## Sedoheptulose 7-phosphate

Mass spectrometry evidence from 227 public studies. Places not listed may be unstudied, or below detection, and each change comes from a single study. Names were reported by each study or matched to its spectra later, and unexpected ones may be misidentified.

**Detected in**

liver (Mus musculus): 14 studies
blood (Homo sapiens): 7 studies
cultured cells (Escherichia coli): 4 studies
red blood cells (Homo sapiens): 4 studies
feces (Mus musculus): 4 studies
blood serum (Mus musculus): 4 studies
brain (Mus musculus): 4 studies
heart (Mus musculus): 4 studies
cultured cells (Chlamydomonas reinhardtii): 3 studies
blood plasma (Homo sapiens): 3 studies
cerebral cortex (Mus musculus): 3 studies
bone marrow-derived dendritic cells (Mus musculus): 3 studies
bone marrow-derived macrophages (Mus musculus): 3 studies
cecal contents (Mus musculus): 3 studies
liver (Rattus norvegicus): 3 studies
head (Drosophila melanogaster): 2 studies
liver (Eleutheronema tetradactylum): 2 studies
saliva (Homo sapiens): 2 studies
HepG2 cells (Homo sapiens): 2 studies
A549 cells (Homo sapiens): 2 studies
breast milk (Homo sapiens): 2 studies
MDA-MB-231 cells (Homo sapiens): 2 studies
intestinal contents (Larimichthys crocea): 2 studies
hippocampus (Mus musculus): 2 studies
colon (Mus musculus): 2 studies
gastrocnemius muscle (Mus musculus): 2 studies
cultured cells (Saccharomyces cerevisiae): 2 studies
cultured cells (Salmonella enterica): 2 studies
cultured cells (Schizosaccharomyces pombe): 2 studies
cultured cells (Staphylococcus aureus): 2 studies
cultured cells (Streptococcus pneumoniae): 2 studies
bloodstream form (Trypanosoma brucei): 2 studies
salivary gland (Aedes aegypti): 1 study
skin (Ahaetulla prasina): 1 study
leaf (Amaranthus caudatus): 1 study
leaf (Amaranthus cruentus): 1 study
leaf (Amaranthus hypochondriacus): 1 study
embryo (Anopheles gambiae): 1 study
liver (Aquarana catesbeiana): 1 study
root (Arabidopsis thaliana): 1 study
mycelium (Aspergillus fumigatus): 1 study
fruiting body (Auricularia heimuer): 1 study
cultured cells (Auxenochlorella pyrenoidosa): 1 study
leaf (Avena sativa): 1 study
coelomic fluid (Azumapecten farreri): 1 study
cultured cells (Bacteria): 1 study
taproot (Beta vulgaris): 1 study
brain (Bombus terrestris): 1 study
midgut (Bombyx mori): 1 study
Malpighian tubules (Bombyx mori): 1 study
liver (Bos grunniens): 1 study
MDBK cells (Bos taurus): 1 study
leaf (Camellia sinensis): 1 study
cultured cells (Candida glabrata): 1 study
ovary (Capra hircus): 1 study
uterus (Capra hircus): 1 study
cultured cells (Chlorella): 1 study
cultured cells (Chlorella sp.): 1 study
cultured cells (Chromochloris zofingiensis): 1 study
cultured cells (Comamonas testosteroni): 1 study
visceral mass (Corbicula fluminea): 1 study
CHO cells (Cricetulus griseus): 1 study
intestine (Ctenopharyngodon idella): 1 study
root (Cucurbita pepo): 1 study
larva (Danio rerio): 1 study
larva (Danio rerio with Streptococcus pneumoniae): 1 study
whole body (Drosophila melanogaster): 1 study
hemolymph (Drosophila melanogaster): 1 study
brain (Eleutheronema tetradactylum): 1 study
cultured cells (Euglena gracilis): 1 study
mycelium (Fusarium oxysporum): 1 study
trophozoites (Giardia duodenalis): 1 study
trophozoites (Giardia duodenalis with Giardia lamblia virus): 1 study
leaf (Ginkgo biloba): 1 study
mycelium (Glomerella cingulata): 1 study
cultured cells (Hannaella zeae): 1 study
cultured cells (Helicobacter pylori): 1 study
SiHa cells (Homo sapiens): 1 study
HEK293 cells (Homo sapiens): 1 study
HONE-1 cells (Homo sapiens): 1 study
HL-60 cells (Homo sapiens): 1 study
myometrium (Homo sapiens): 1 study
Huh7 cells (Homo sapiens): 1 study
colostrum (Homo sapiens): 1 study
HK-2 cells (Homo sapiens): 1 study
U2OS cells (Homo sapiens): 1 study
diabetic foot ulcer (Homo sapiens with Staphylococcus aureus): 1 study
colon (Homo sapiens): 1 study
THLE-2 cells (Homo sapiens): 1 study
monocytes (Homo sapiens): 1 study
CD14+ monocytes (Homo sapiens): 1 study
skin fibroblasts (Homo sapiens): 1 study
A549 cells (Homo sapiens with Alphainfluenzavirus influenzae): 1 study
feces (Homo sapiens): 1 study
iPSC-derived neurons (Homo sapiens): 1 study
bronchial epithelial lining fluid (Homo sapiens): 1 study
sputum (Homo sapiens): 1 study
Ramos cells (Homo sapiens): 1 study
B cells (Homo sapiens): 1 study
B cells (Homo sapiens with Human gammaherpesvirus 4): 1 study
PC-3M cells (Homo sapiens): 1 study
ciPTEC cells (Homo sapiens): 1 study
Calu-3 cells (Homo sapiens): 1 study
patient-derived xenograft tumor (Homo sapiens with Mus musculus): 1 study
leukocytes (Homo sapiens): 1 study
THP-1 cells (Homo sapiens): 1 study
MIA PaCa-2 cells (Homo sapiens): 1 study
MCF-7 cells (Homo sapiens): 1 study
ciPTEC-14.4 cells (Homo sapiens): 1 study
activated T cells (Homo sapiens): 1 study
small cell lung cancer cells (Homo sapiens): 1 study
Lu-139 xenograft tumor (Homo sapiens with Mus musculus): 1 study
xenograft tumor (Homo sapiens with Mus musculus): 1 study
glioblastoma xenograft (Homo sapiens with Mus musculus): 1 study
Jurkat cells (Homo sapiens): 1 study
MOLT-16 cells (Homo sapiens): 1 study
regulatory T cells (Homo sapiens): 1 study
OVCAR-8 cells (Homo sapiens): 1 study
786-O cells (Homo sapiens): 1 study
pancreas (Homo sapiens): 1 study
Panc 10.05 cells (Homo sapiens): 1 study
ISE6 cells (Ixodes scapularis): 1 study
ISE6 cells (Ixodes scapularis with Anaplasma phagocytophilum): 1 study
ISE6 cells (Ixodes scapularis with Borrelia burgdorferi): 1 study
ISE6 cells (Ixodes scapularis with Rickettsia buchneri): 1 study
mycelium (Kitasatospora aureofaciens): 1 study
cultured cells (Komagataella phaffii): 1 study
promastigotes (Leishmania donovani): 1 study
bud (Lycium barbarum): 1 study
anterior insular cortex (Macaca fascicularis): 1 study
parietal cortex (Macaca fascicularis): 1 study
primary visual cortex (Macaca fascicularis): 1 study
colon (Macaca fascicularis): 1 study
cultured cells (Mesotaenium endlicherianum): 1 study
cultured cells (Microcystis aeruginosa): 1 study
duodenal contents (Mus musculus): 1 study
jejunal contents (Mus musculus): 1 study
ileal contents (Mus musculus): 1 study
colon contents (Mus musculus): 1 study
skin (Mus musculus): 1 study
blood (Mus musculus): 1 study
testis (Mus musculus): 1 study
dorsal skin (Mus musculus): 1 study
C2C12 cells (Mus musculus): 1 study
RAW264.7 cells (Mus musculus): 1 study
oral squamous cell carcinoma (Mus musculus): 1 study
femur (Mus musculus): 1 study
heart left ventricle (Mus musculus): 1 study
jejunum (Mus musculus): 1 study
medial prefrontal cortex (Mus musculus): 1 study
BV-2 cells (Mus musculus): 1 study
frontal lobe (Mus musculus): 1 study
MSIE cells (Mus musculus): 1 study
colorectal tumor (Mus musculus): 1 study
lung (Mus musculus): 1 study
liver tumor (Mus musculus): 1 study
J2 macrophages (Mus musculus): 1 study
J2 macrophages (Mus musculus with Cowpox virus): 1 study
NIH-3T3 cells (Mus musculus): 1 study
lens (Mus musculus): 1 study
lens fiber cells (Mus musculus): 1 study
epididymal white adipose tissue (Mus musculus): 1 study
visceral white adipose tissue (Mus musculus): 1 study
embryonic stem cells (Mus musculus): 1 study
prostate (Mus musculus): 1 study
placenta (Mus musculus): 1 study
fetal serum (Mus musculus): 1 study
embryonic fibroblasts (Mus musculus): 1 study
striatum (Mus musculus): 1 study
quadriceps muscle (Mus musculus): 1 study
bone marrow stromal cells (Mus musculus): 1 study
leaf (Nicotiana benthamiana): 1 study
cultured cells (Nostoc sp.): 1 study
liver (Oncorhynchus mykiss): 1 study
abdominal aorta (Oryctolagus cuniculus): 1 study
developing grain (Oryza sativa): 1 study
leaf (Oryza sativa): 1 study
seedling shoot (Oryza sativa): 1 study
rhizome (Paris polyphylla): 1 study
mycelium (Penicillium italicum): 1 study
hemolymph (Plagiodera versicolora): 1 study
phloem (Populus tremula): 1 study
cambium (Populus tremula): 1 study
expanding xylem (Populus tremula): 1 study
mature xylem (Populus tremula): 1 study
cultured cells (Prochlorococcus marinus): 1 study
cultured cells (Proteus mirabilis): 1 study
cultured cells (Pseudomonas aeruginosa): 1 study
cecal content (Rattus norvegicus): 1 study
lung (Rattus norvegicus): 1 study
CTX TNA2 cells (Rattus norvegicus): 1 study
liver (Silurus meridionalis): 1 study
leaf (Solanum habrochaites): 1 study
glandular trichome (Solanum habrochaites): 1 study
leaf (Solanum lycopersicum): 1 study
glandular trichome (Solanum lycopersicum): 1 study
tuber (Solanum tuberosum): 1 study
embryo (Strongylocentrotus purpuratus): 1 study
cultured cells (Sulfitobacter sp.): 1 study
biceps femoris muscle (Sus scrofa): 1 study
cervix (Sus scrofa): 1 study
sausage (Sus scrofa): 1 study
heart (Sus scrofa): 1 study
IPEC-J2 cells (Sus scrofa): 1 study
IPEC-J2 cells (Sus scrofa with Porcine epidemic diarrhea virus): 1 study
IPEC-J2 cells (Sus scrofa with Rotavirus A): 1 study
IPEC-J2 cells (Sus scrofa with Rotavirus A with Porcine epidemic diarrhea virus): 1 study
cultured cells (Synechococcus sp.): 1 study
pupa (Telenomus remus): 1 study
bark (Ulmus parvifolia): 1 study
seed (Ulmus parvifolia): 1 study
leaf (Vitis vinifera): 1 study
leaf (Zea mays): 1 study
supragingival dental plaque (microbial community with Homo sapiens): 1 study

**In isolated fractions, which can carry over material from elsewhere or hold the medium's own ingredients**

cultured cells, outer membrane vesicles (Escherichia coli): 1 study
red blood cells, erythrocytes (Homo sapiens): 1 study
cultured cells, outer membrane vesicles (Lactococcus lactis): 1 study
cultured cells, culture medium (Limosilactobacillus fermentum): 1 study
proximal colon, mucus (Mus musculus): 1 study
mid colon, mucus (Mus musculus): 1 study
distal colon, mucus (Mus musculus): 1 study

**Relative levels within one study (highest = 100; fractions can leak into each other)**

Homo sapiens: blood 100, red blood cells 72, blood plasma 18

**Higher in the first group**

500 µM eflornithine (24 h) vs untreated [cultured bloodstream-form Trypanosoma brucei strain 427 cells]: 4.8× (n=3)
LPS (6 h) vs unstimulated [bone marrow-derived macrophages from male C57BL/6 mice, differentiated with L929-conditioned medium]: 4.3× (n=4)
immune complexes plus LPS vs immune complexes alone [bone marrow-derived macrophages from male C57BL/6 mice, differentiated with L929-conditioned medium]: 1.6× (n=4)
serum-free medium (24 h) vs serum-containing medium [human ciPTEC-14.4 conditionally immortalized proximal tubule epithelial cells]: 23× (n=6)
high light vs normal light, wild type [Chlamydomonas reinhardtii cells]: 2.1× (n=4)
vip1-1 mutant vs wild type, normal light [Chlamydomonas reinhardtii cells]: 2.8× (n=4)
1 mM L-asparagine vs unsupplemented, both ASN2 deletion [Candida glabrata cells cultured in DMEM for 3 h]: 4.9× (n=6)
RPMI + galactose vs RPMI + glucose [cells of Streptococcus pneumoniae blood isolate 4559 (serotype 14)]: 2.3× (n=6)
RPMI + galactose vs RPMI + glucose [cells of Streptococcus pneumoniae ear isolate 947 (serotype 14)]: 2.9× (n=6)
xylose vs glucose as carbon source [Escherichia coli K-12 cells grown in shake flasks]: 6.4× (n=3)
22-24 h vs 4-6 h after laying, dsGFP control embryos [embryos laid by blood-fed Anopheles gambiae females]: 3.4× (n=3)
4-week swimming exercise vs sedentary [heart tissue of mice]: 7.3× (n=5)
menadione (2 h) vs DMSO vehicle [human Hep-G2 hepatoblastoma cells]: 8.7× (n=4)
35S::sp-GhJAZ24 transgenic vs wild type [leaves of Nicotiana benthamiana plants]: 2.7× (n=6)
esca scorched leaves vs healthy vines [leaves of field-grown Vitis vinifera 'Malvasia Fina' vines]: 1.8× (n=6)
postnatal day 56 vs postnatal day 21, vehicle-treated [liver of C57BL/6 mice]: 2.2× (n=6)
MMD knockout vs non-targeting control [human OVCAR-8 ovarian carcinoma cells]: 3.2× (n=3)
PDAC tumor vs non-tumor pancreatic tissue [pancreatic tissue from patients with pancreatic ductal adenocarcinoma]: 1.6× (n=33)
oligomycin (1 µM overnight) vs untreated, wild type [human Ramos Burkitt lymphoma cells]: 2.7× (n=4)
oligomycin (1 µM overnight) vs untreated, BCR knockout [human Ramos Burkitt lymphoma cells]: 3× (n=4)
high-fat diet vs standard diet, NQO1 transgenic [visceral white adipose tissue of adult male C57BL/6J mice]: 1.9× (n=5)
GNE-617 (collected day 5) vs no inhibitor, both on niacin-free diet [Lu-139 small cell lung carcinoma xenograft tumours grown subcutaneously in NOG mice]: 1.7× (n=5)

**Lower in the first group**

10 mM lactic acid vs control medium (12 days) [human T cells expanded in culture from peripheral blood mononuclear cells after anti-CD3/CD28 activation]: 1.7× (n=4)
nano-granulated zoledronate (24 h) vs PBS [bone marrow-derived dendritic cells differentiated with GM-CSF from C57BL/6 mice]: 2× (n=5)
200 µM resveratrol (4 h) vs untreated [myotubes differentiated in culture from mouse C2C12 myoblasts]: 1.5× (n=3)
antimycin A plus 2-deoxy-D-glucose (24 h, normoxia) vs serum-free vehicle [human ciPTEC-14.4 conditionally immortalized proximal tubule epithelial cells]: 2.9× (n=3)
left-sided tubular adenocarcinoma vs matched normal colon [left colon tissue from colorectal cancer patients]: 1.8× (n=10)
DSS-induced colitis vs healthy control [colon tissue of male C57BL/6 mice]: 5.1× (n=6)
14-day nutrient starvation vs 24 h growth, vip1-1 mutant [Chlamydomonas reinhardtii cells]: 1.9× (n=5)
ASN2 deletion vs wild type [Candida glabrata cells cultured in DMEM for 3 h]: 4.3× (n=6)
Sphingomonas paucimobilis-conditioned vs uninoculated LB medium [LB broth culture supernatant for Sphingomonas paucimobilis]: 2× (n=3)
zinc stress vs untreated [Streptococcus pneumoniae D39 cells grown in chemically defined medium]: 1.7× (n=6)
fructose vs glucose as carbon source [Escherichia coli K-12 cells grown in shake flasks]: 1.9× (n=3)
glycerol vs glucose as carbon source [Escherichia coli K-12 cells grown in shake flasks]: 2.3× (n=3)
pyruvate vs glucose as carbon source [Escherichia coli K-12 cells grown in shake flasks]: 2× (n=3)
stationary phase (1 d) vs exponential phase, on glucose [Escherichia coli K-12 cells grown in shake flasks]: 1.5× (n=3)
stationary phase (3 d) vs exponential phase, on glucose [Escherichia coli K-12 cells grown in shake flasks]: 1.8× (n=3)
UV-B for 2 h vs control light at 2 h [Mesotaenium endlicherianum SAG 12.97 cells grown on solid medium]: 1.9× (n=3)
UV-B for 3 h vs control light at 3 h [Mesotaenium endlicherianum SAG 12.97 cells grown on solid medium]: 2.1× (n=3)
3 h UV-B vs control light, at 4 h [Mesotaenium endlicherianum SAG 12.97 cells grown on solid medium]: 2.1× (n=3)
elevated temperature vs ambient, inferior spikelets at 30 days after flowering [dehulled developing grains from inferior spikelets of field-grown rice]: 1.7× (n=6)
elevated temperature vs ambient, superior spikelets at 15 days after flowering [dehulled developing grains from superior spikelets of field-grown rice]: 2.6× (n=6)
antibiotic treatment vs untreated [feces of female C57BL/6J mice]: quantified only in control (n=8)
3-bromopyruvate (2 h) vs water vehicle [human Hep-G2 hepatoblastoma cells]: 3.6× (n=4)
cultivar Hopi Red Dye vs Golden Giant [leaves of 2-month-old greenhouse-grown Amaranthus cruentus plants]: 1.6× (n=3)
high-fat diet vs standard diet, NQO1 transgenic [liver of adult male C57BL/6J mice]: 1.5× (n=5)
GNE-617 vs untreated, both on niacin-free diet [subcutaneous xenograft tumors of human Lu-139 small cell lung cancer cells in NOG mice]: 2.3× (n=4)
4-day antibiotics vs untreated, mid colon [mucus layer scraped from the mid colon of mice]: 2.8× (n=8)
KMT9α siRNA knockdown vs control siRNA (72 h) [human PC-3M prostate cancer cells]: 3.6× (n=6)
4-day antibiotics vs untreated, proximal colon [mucus layer scraped from the proximal colon of mice]: 5.9× (n=8)
200 mM NaCl vs water (1 day) [roots of Cucurbita pepo cv. Xinhu 105 seedlings]: 1.6× (n=3)
elderly (about 76 years) vs young adults (about 30 years) [saliva of healthy human adults after overnight fasting]: 2.2× (n=13)
GNE-617 (collected day 7) vs no inhibitor, both on niacin-free diet [Lu-139 small cell lung carcinoma xenograft tumours grown subcutaneously in NOG mice]: 2× (n=5)

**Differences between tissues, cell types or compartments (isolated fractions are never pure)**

plasma vs whole blood [Homo sapiens]: 7.6× lower (n=4)
expanding xylem vs cambium [tangential cryosections of the stem wood-forming zone of mature Populus tremula trees]: 1.8× lower (n=5)
glandular trichomes vs leaves, S. habrochaites LA1777 [Solanum habrochaites]: 5× lower (n=3)
liver vs dorsal skin, both after ethanol alone [Mus musculus]: 2.1× higher (n=3)
red blood cells vs plasma, after 10 h fasting [Homo sapiens]: 2.7× higher (n=4)
red blood cell fraction vs plasma [Homo sapiens]: 3.5× higher (n=4)